## Phytol

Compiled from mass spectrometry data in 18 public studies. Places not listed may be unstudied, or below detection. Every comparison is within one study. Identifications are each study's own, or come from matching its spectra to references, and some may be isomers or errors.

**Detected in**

- leaf (Nicotiana tabacum)	2 studies
- leaf (Agave americana)	1 study
- feces (Ailuropoda melanoleuca)	1 study
- cultured cells (Alexandrium sp.)	1 study
- cultured cells (Amphidinium sp.)	1 study
- seedling (Arabidopsis thaliana)	1 study
- aerial parts (Arabidopsis thaliana)	1 study
- cultured cells (Chaetoceros sp.)	1 study
- cultured cells (Chlamydomonas reinhardtii)	1 study
- cultured cells (Ditylum sp.)	1 study
- cultured cells (Dunaliella sp.)	1 study
- leaf (Glycine soja)	1 study
- root (Glycine soja)	1 study
- leaf (Hordeum vulgare)	1 study
- shoot tip (Kalanchoe fedtschenkoi)	1 study
- stem (Kalanchoe fedtschenkoi)	1 study
- cultured cells (Microchloropsis gaditana)	1 study
- cultured cells (Phaeodactylum tricornutum)	1 study
- leaf (Pisum sativum)	1 study
- cultured cells (Prymnesium sp.)	1 study
- ovary (Solanum lycopersicum)	1 study
- cultured cells (Synechococcus sp.)	1 study
- cultured cells (Thalassiosira sp.)	1 study
- leaf (Undaria pinnatifida)	1 study
- leaf (Withania somnifera)	1 study
- rhizosphere soil (microbial community with Glycine max)	1 study

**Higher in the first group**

- ecotype GS2 vs ecotype GS1, both with normal potassium, in leaves of wild soybean (Glycine soja) seedlings: 3.2× (n=4)
- ecotype GS2 vs ecotype GS1, both under low potassium stress, in leaves of wild soybean (Glycine soja) seedlings: 3.3× (n=4)

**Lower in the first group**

- 40 vs 20 days after topping, field site LF, in leaves of field-grown Nicotiana tabacum cv. K326 plants: 2.4× (n=3)
- pollinated vs unpollinated, 4 days after anthesis, wild type, in ovaries of Solanum lycopersicum cv. Micro-Tom plants: 4.7× (n=6)
- procera mutant vs wild type, at anthesis, in ovaries of Solanum lycopersicum cv. Micro-Tom plants: 1.6× (n=6)
- procera mutant vs wild type, unpollinated, 4 days after anthesis, in ovaries of Solanum lycopersicum cv. Micro-Tom plants: 2.1× (n=6)
- arr1,10,12 triple mutant vs wild type, without NaCl, in whole 11-day-old Arabidopsis thaliana seedlings grown on agar plates: 1.5× (n=3)

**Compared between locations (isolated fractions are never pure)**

- root tip vs mature leaf, in Kalanchoe fedtschenkoi: 89× lower (n=3)
- stem vs mature leaf, in Kalanchoe fedtschenkoi: 3.1× lower (n=3)